TG 14:0_36:3

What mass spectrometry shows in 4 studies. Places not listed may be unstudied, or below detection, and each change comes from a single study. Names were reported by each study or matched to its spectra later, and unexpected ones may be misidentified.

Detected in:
blood serum (Homo sapiens)	1 study
blood plasma (Homo sapiens)	1 study
breast cancer cell lines (Homo sapiens)	1 study
EO771 cells (Mus musculus)	1 study

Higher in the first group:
6-month convalescence vs acute COVID-19 [EDTA blood plasma of adults]: 1.6× (n=117)
palmitoleic acid (5 µM, 2 days) vs DMSO [mouse EO771 breast cancer cells]: 3.7× (n=3)